# 9S,10R-DiHOME

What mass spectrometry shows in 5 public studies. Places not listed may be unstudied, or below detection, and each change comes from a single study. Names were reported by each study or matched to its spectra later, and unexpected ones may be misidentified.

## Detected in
fruiting body (Auricularia heimuer); 1 study
blood serum (Felis catus); 1 study
jejunal contents (Gallus gallus); 1 study
blood serum (Homo sapiens); 1 study
feces (Mus musculus); 1 study